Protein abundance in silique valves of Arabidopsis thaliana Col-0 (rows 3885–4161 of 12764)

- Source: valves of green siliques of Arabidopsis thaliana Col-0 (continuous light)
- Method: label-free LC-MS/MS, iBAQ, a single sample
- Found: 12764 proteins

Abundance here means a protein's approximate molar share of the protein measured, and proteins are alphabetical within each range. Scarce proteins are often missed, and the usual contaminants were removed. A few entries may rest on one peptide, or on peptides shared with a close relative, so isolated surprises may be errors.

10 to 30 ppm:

| gene | protein name |
| --- | --- |
| 2ODDC23.1 | Homoarginine-6-hydroxylase 2-ODD-C23.1 |
| 4CLL9 | 4-coumarate--CoA ligase-like 9 |
| AAH | Allantoate deiminase |
| AAP19-1 | AP-1 complex subunit sigma-1 |
| ABC1 | Protein ABC transporter 1, mitochondrial |
| ABCB1 | ABC transporter B family member 1 |
| ABCC1 | ABC transporter C family member 1 |
| ABCG11 | ABC transporter G family member 11 |
| ABCG12 | ABC transporter G family member 12 |
| ABCG37 | ABC transporter G family member 37 |
| ADF5 | Actin-depolymerizing factor 5 |
| AGD8 | Probable ADP-ribosylation factor GTPase-activating protein AGD8 |
| AHB2 | Anaerobic nitrite reductase AHB2 |
| AHL | 3',5'-bisphosphate nucleotidase AHL |
| AIG2LD | AIG2-like protein D |
| AIH | Agmatine deiminase |
| ALY3 | THO complex subunit 4C |
| AMT1-1 | Ammonium transporter 1 member 1 |
| AMT2 | Ammonium transporter 2 |
| AP3BA | AP3-complex subunit beta-A |
| APK2 | Adenylyl-sulfate kinase 2, chloroplastic |
| ARD4 | Acireductone dioxygenase 4 |
| ARF32 | B3 domain-containing protein At3g11580 |
| ARP2 | Large ribosomal subunit protein uL3y |
| ASD2 | Alpha-L-arabinofuranosidase 2 |
| At1g05720 | Selenoprotein F |
| AT1G10300 |  |
| At1g13607 | Defensin-like protein 286 |
| At1g17220 | Translation initiation factor IF-2, chloroplastic |
| At1g18060 | Uncharacterized protein |
| At1g19110 | Inter-alpha-trypsin inhibitor heavy chain-like protein |
| AT1G20220 |  |
| At1g28540 | (thale cress) hypothetical protein |
| At1g45150 | Alpha-1,6-mannosyl-glycoprotein 2-beta-N-acetylglucosaminyltransferase |
| At1g48210 | Protein kinase superfamily protein |
| At1g56423 | Uncharacterized protein |
| At1g62600 | Flavin-containing monooxygenase FMO GS-OX-like 4 |
| At1g64850 | At1g64850/F13O11_15 |
| At1g69250 | Uncharacterized protein |
| At1g71240 | Chromosome-partitioning protein, putative (DUF639) |
| At1g72175 | E3 ubiquitin-protein ligase RNF170-like protein (DUF 1232) |
| At1g75510 | At1g75700 |
| At1g77540 | Acetyltransferase At1g77540 |
| At2g01630 | Glucan endo-1,3-beta-glucosidase 3 |
| At2g04900 | Transmembrane protein 256 homolog |
| At2g12400 | Uncharacterized protein At2g12400 |
| At2g18510 | Splicing factor 3B subunit 4 |
| At2g34970 | Translation initiation factor eIF2B subunit epsilon |
| At2g38770 | Uncharacterized protein At2g38770 |
| At2g42310 | Uncharacterized protein |
| At2g46630 | Putative extensin |
| At3g01660 | At3g01660 |
| At3g02420 | AT3g02420/F16B3_5 |
| At3g02770 | Putative 4-hydroxy-4-methyl-2-oxoglutarate aldolase 1 |
| At3g02900 | Low-density receptor-like protein |
| At3g04010 | glucan endo-1,3-beta-D-glucosidase |
| At3g05180 | GDSL esterase/lipase At3g05180 |
| At3g05625 | At3g05625 |
| At3g07180 | GPI transamidase component PIG-S-like protein |
| At3g07300 | Translation initiation factor eIF2B subunit beta |
| At3g07570 | Cytochrome b561 and DOMON domain-containing protein At3g07570 |
| At3g08680 | Probable inactive receptor kinase At3g08680 |
| At3g15110 | At3g15110 |
| At3g22290 | Endoplasmic reticulum vesicle transporter protein |
| At3g23325 | Uncharacterized protein At3g23325 |
| At3g23760 | (thale cress) hypothetical protein |
| At3g27930 | Beta-galactosidase |
| At3g52570 | AT3g52570/F22O6_50 |
| At3g56290 | GATA-type transcription activator N-terminal domain-containing protein |
| At3g56820 | AT3g56820/T8M16_150 |
| At3g60440 | Phosphoglycerate mutase family protein |
| At3g62010 | Metal ion-binding protein |
| At4g09520 | Uncharacterized protein AT4g09520 |
| At4g18596 | Pollen-specific protein-like At4g18596 |
| At4g22300 | Probable carboxylesterase SOBER1-like |
| At4g26370 | Antitermination NusB domain-containing protein |
| At4g26965 | NADH dehydrogenase [ubiquinone] 1 alpha subcomplex subunit 12 |
| At4g27740 | Protein yippee-like At4g27740 |
| At4g28480 | DNAJ heat shock family protein |
| At4g28550 | Ypt/Rab-GAP domain of gyp1p superfamily protein |
| At4g31860 | Probable protein phosphatase 2C 60 |
| At4g32130 | ER membrane protein complex subunit 7 homolog |
| At4g32285 | Probable clathrin assembly protein At4g32285 |
| At4g34220 | Receptor protein kinase-like protein At4g34220 |
| At4g35905 | Protein preY, mitochondrial |
| At5g01010 | Uncharacterized protein At5g01010 |
| At5g01390 | J domain-containing protein |
| At5g11910 | Alpha/beta-Hydrolases superfamily protein |
| At5g15500 | Ankyrin repeat family protein |
| AT5G16280 |  |
| At5g17190 | Endoplasmic reticulum transmembrane protein |
| At5g18550 | Zinc finger CCCH domain-containing protein 58 |
| At5g19150 | ATP-dependent (S)-NAD(P)H-hydrate dehydratase |
| At5g22020 | At5g22020 |
| At5g23250 | Succinate--CoA ligase [ADP-forming] subunit alpha-2, mitochondrial |
| At5g24690 | Uncharacterized protein At5g24690 |
| At5g27410 | Branched-chain-amino-acid aminotransferase-like protein 2 |
| At5g38980 | At5g38980 |
| At5g42220 | AT5g42220/K5J14_2 |
| At5g45670 | GDSL esterase/lipase At5g45670 |
| At5g47570 | NADH dehydrogenase [ubiquinone] 1 beta subcomplex subunit 8, mitochondrial |
| At5g48220 | indole-3-glycerol-phosphate synthase |
| At5g48335 | At5g48335 |
| At5g49540 | ER membrane protein complex subunit 6 |
| At5g56420 | F-box/FBD/LRR-repeat protein At5g56420 |
| At5g57170 | L-dopachrome isomerase |
| At5g58640 | (thale cress) hypothetical protein |
| At5g61970 | Signal recognition particle subunit SRP68 |
| At5g65205 | AT5g10050/T31P16_40 |
| ATJ13 | Chaperone protein dnaJ 13 |
| ATJ2 | Chaperone protein dnaJ 2 |
| ATO | Splicing factor SF3a60 homolog |
| ATP6-2 | ATP synthase subunit a-2 |
| B3GALT12 | Probable beta-1,3-galactosyltransferase 12 |
| BAM6 | Beta-amylase 6 |
| BHP | Serine/threonine-protein kinase 12 |
| BOB1 | Protein BOBBER 1 |
| BOLA2 | Protein BOLA2 |
| CBSX1 | CBS domain-containing protein CBSX1, chloroplastic |
| CCaP1 | Cytosolic calcium-binding protein 1 |
| CDC25 | Dual specificity phosphatase Cdc25 |
| CDC5 | Cell division cycle 5-like protein |
| CDKA-1 | Cyclin-dependent kinase A-1 |
| CERK1 | Chitin elicitor receptor kinase 1 |
| CHLG | Chlorophyll synthase, chloroplastic |
| CKA3 | Casein kinase II subunit alpha-3 |
| CKL2 | Casein kinase 1-like protein 2 |
| CLC-G | Putative chloride channel-like protein CLC-g |
| CML50 | Probable calcium-binding protein CML50 |
| COG5 | Conserved oligomeric Golgi complex subunit 5 |
| COQ3 | Ubiquinone biosynthesis O-methyltransferase, mitochondrial |
| CP29A | 29 kDa ribonucleoprotein, chloroplastic |
| CPK29 | Calcium-dependent protein kinase 29 |
| CPSF160 | Cleavage and polyadenylation specificity factor subunit 1 |
| CRRSP55 | Cysteine-rich repeat secretory protein 55 |
| CSN6A | COP9 signalosome complex subunit 6a |
| CuAOgamma1 | Amine oxidase [copper-containing] gamma 1 |
| CUTA | Protein CutA, chloroplastic |
| CYP51G1 | Sterol 14-demethylase |
| CYP71 | Peptidyl-prolyl cis-trans isomerase CYP71 |
| CYP94D2 |  |
| EBS | Chromatin remodeling protein EBS |
| EXL3 | Protein EXORDIUM-like 3 |
| EXLA2 | Expansin-like A2 |
| FC2 | Ferrochelatase-2, chloroplastic |
| FIM1 | Fimbrin-1 |
| FLN2 | Fructokinase-like 2, chloroplastic |
| FMT | Clustered mitochondria protein |
| FTSH3 | ATP-dependent zinc metalloprotease FTSH 3, mitochondrial |
| GAMMACAL2 | Gamma carbonic anhydrase-like 2, mitochondrial |
| GAPCP1 | Glyceraldehyde-3-phosphate dehydrogenase GAPCP1, chloroplastic |
| GB210 | Nuclear pore complex protein GP210 |
| GBF1 | G-box-binding factor 1 |
| GER2 | Putative GDP-L-fucose synthase 2 |
| GLCAK1 | Glucuronokinase 1 |
| GPA1 | Guanine nucleotide-binding protein alpha-1 subunit |
| GRV2 | DnaJ homolog subfamily C GRV2 |
| HAG2 | Histone acetyltransferase type B catalytic subunit |
| HERK1 | Receptor-like protein kinase HERK 1 |
| HIPL1 | HIPL1 protein |
| HMA1 | Probable cadmium/zinc-transporting ATPase HMA1, chloroplastic |
| HSP90-3 | Heat shock protein 90-3 |
| HTH | Protein HOTHEAD |
| IF3-2 | Translation initiation factor IF3-2, chloroplastic |
| ILA | Protein ILITYHIA |
| IPMS2 | 2-isopropylmalate synthase 2, chloroplastic |
| ITPK4 | Inositol 1,3,4-trisphosphate 5/6-kinase 4 |
| JOX2 | Jasmonate-induced oxygenase 2 |
| KAT1 | 3-ketoacyl-CoA thiolase 1, peroxisomal |
| KDSA2 | 2-dehydro-3-deoxyphosphooctonate aldolase 2 |
| KEA3 | K(+) efflux antiporter 3, chloroplastic |
| KIN14B | Kinesin-like protein KIN-14B |
| KING1 | SNF1-related protein kinase regulatory subunit gamma-1 |
| LCAT3 | Phospholipase A(1) LCAT3 |
| LOX3 | Lipoxygenase 3, chloroplastic |
| LPPG | Lipid phosphate phosphatase gamma |
| LRR1 | Leucine-rich repeat protein 1 |
| LSM7 | Sm-like protein LSM7 |
| LSMT-L | [Fructose-bisphosphate aldolase]-lysine N-methyltransferase, chloroplastic |
| LTPG14 | Non-specific lipid transfer protein GPI-anchored 14 |
| MAEA | Protein MAEA homolog |
| MANP | Putative mannan endo-1,4-beta-mannosidase P |
| MENB | 1,4-dihydroxy-2-naphthoyl-CoA synthase, peroxisomal |
| MIND1 | Septum site-determining protein minD homolog, chloroplastic |
| MKK5 | Mitogen-activated protein kinase kinase 5 |
| ML5 | Protein MEI2-like 5 |
| MPT2 | Mitochondrial phosphate carrier protein 2, mitochondrial |
| MTERF4 | Transcription termination factor MTERF4, chloroplastic |
| NHD1 | Sodium/proton antiporter 1 |
| NIC2 | Nicotinamidase 2 |
| NPC3 | Non-specific phospholipase C3 |
| NPF5.14 | Protein NRT1/ PTR FAMILY 5.14 |
| NRPB3 | DNA-directed RNA polymerases II, IV and V subunit 3 |
| NRPB5A | DNA-directed RNA polymerases II and IV subunit 5A |
| NRPB9B | DNA-directed RNA polymerases II, IV and V subunit 9B |
| NSP1 | Thiohydroximate-O-sulfate sulfur/sulfate-lyase (nitrile-forming) NSP1 |
| NSP2 | Thiohydroximate-O-sulfate sulfur/sulfate-lyase (nitrile-forming) NSP2 |
| NUP93A | Nuclear pore complex protein NUP93A |
| OMA1 | Mitochondrial metalloendopeptidase OMA1 |
| OVA1 | Methionine--tRNA ligase, chloroplastic/mitochondrial |
| PCO3 | Plant cysteine oxidase 3 |
| PDLP1 | Plasmodesmata-located protein 1 |
| PDLP3 | Plasmodesmata-located protein 3 |
| PEX7 | Peroxisome biogenesis protein 7 |
| PFD2 | Prefoldin subunit 2 |
| PHYB | Phytochrome B |
| PIP5K5 | Phosphatidylinositol 4-phosphate 5-kinase 5 |
| PLDGAMMA1 | Phospholipase D gamma 1 |
| PMAT2 | Phenolic glucoside malonyltransferase 2 |
| PMI1 | Protein PLASTID MOVEMENT IMPAIRED 1 |
| POT12 | Putative potassium transporter 12 |
| POT4 | Potassium transporter 4 |
| PPCS1 | Phosphopantothenate--cysteine ligase 1 |
| PPRD2 | Polyprenal reductase 2 |
| PRA1A1 | PRA1 family protein A1 |
| PRMT11 | Protein arginine N-methyltransferase 1.1 |
| PRMT14 | Probable histone-arginine methyltransferase 1.4 |
| PRS3 | Ribose-phosphate pyrophosphokinase 3, chloroplastic |
| PURU1 | Formyltetrahydrofolate deformylase 1, mitochondrial |
| PUX1 | Plant UBX domain-containing protein 1 |
| PYRR | Riboflavin biosynthesis protein PYRR, chloroplastic |
| QSOX2 | Sulfhydryl oxidase 2 |
| RABA1B | Ras-related protein RABA1b |
| RBCX2 | Chaperonin-like RbcX protein 2, chloroplastic |
| RBG6 | Small ribosomal subunit protein mS86 |
| REC1 | Protein REDUCED CHLOROPLAST COVERAGE 1 |
| RER1B | Protein RER1B |
| RER2 | Protein RETICULATA-RELATED 2, chloroplastic |
| RH20 | DEAD-box ATP-dependent RNA helicase 20 |
| RHM3 | Trifunctional UDP-glucose 4,6-dehydratase/UDP-4-keto-6-deoxy-D-glucose 3,5-epimerase/UDP-4-keto-L-rhamnose-reductase RHM3 |
| RLPH2 | Tyrosine-protein phosphatase RLPH2 |
| RPL13AD | Large ribosomal subunit protein uL13w |
| rpl23-A | Large ribosomal subunit protein uL23cz/uL23cy |
| RPL31B | Large ribosomal subunit protein eL31y |
| RPL7D | Large ribosomal subunit protein uL30w |
| RTM2 | Protein RESTRICTED TEV MOVEMENT 2 |
| S-ACP-DES1 | Stearoyl-[acyl-carrier-protein] 9-desaturase 1, chloroplastic |
| SCD1 | DENN domain and WD repeat-containing protein SCD1 |
| SCL30A | Serine/arginine-rich SC35-like splicing factor SCL30A |
| SCPL9 | Serine carboxypeptidase-like 9 |
| SCY1 | Preprotein translocase subunit SCY1, chloroplastic |
| SEC61G3 | Protein transport protein Sec61 subunit gamma-3 |
| SH3P2 | SH3 domain-containing protein 2 |
| SMC3 | Structural maintenance of chromosomes protein 3 |
| SMD1A | Small nuclear ribonucleoprotein SmD1a |
| SOT12 | Cytosolic sulfotransferase 12 |
| SPX1 | SPX domain-containing protein 1 |
| SQE5 | Squalene epoxidase 5 |
| SSL6 | Protein STRICTOSIDINE SYNTHASE-LIKE 6 |
| STP4 | Sugar transport protein 4 |
| SUGTL5 | Sugar transporter ERD6-like 12 |
| SUS6 | Sucrose synthase 6 |
| SVR3 | Putative elongation factor TypA-like SVR3, chloroplastic |
| SYP32 | Syntaxin-32 |
| SYP51 | Syntaxin-51 |
| TGD4 | Protein TRIGALACTOSYLDIACYLGLYCEROL 4, chloroplastic |
| THIM | Hydroxyethylthiazole kinase |
| TIC22L | Protein TIC 22-like, chloroplastic |
| TIM17-2 | Mitochondrial import inner membrane translocase subunit TIM17-2 |
| TOPP8 | Serine/threonine-protein phosphatase PP1 isozyme 8 |
| TS2 | Threonine synthase 2, chloroplastic |
| TTM1 | Inorganic pyrophosphatase TTM1 |
| UBA2A | UBP1-associated protein 2A |
| UBP1A | Oligouridylate-binding protein 1A |
| UGT71C5 | UDP-glycosyltransferase 71C5 |
| UKL2 | Uridine/cytidine kinase UKL1, chloroplastic |
| UPF1 | Regulator of nonsense transcripts 1 homolog |
| UPL2 | E3 ubiquitin-protein ligase UPL2 |
| VIP2 | Inositol hexakisphosphate and diphosphoinositol-pentakisphosphate kinase VIP2 |
| VPS24-1 | Vacuolar protein sorting-associated protein 24 homolog 1 |
| VPS9A | Vacuolar protein sorting-associated protein 9A |
| VRN1 | B3 domain-containing transcription factor VRN1 |
| WAV2 | Alpha/beta hydrolase domain-containing protein WAV2 |
| WEB1 | Protein WEAK CHLOROPLAST MOVEMENT UNDER BLUE LIGHT 1 |
| XTH3 | Xyloglucan endotransglucosylase/hydrolase protein 3 |
| YBEY | Endoribonuclease YBEY, chloroplastic |
| YSL1 | Metal-nicotianamine transporter YSL1 |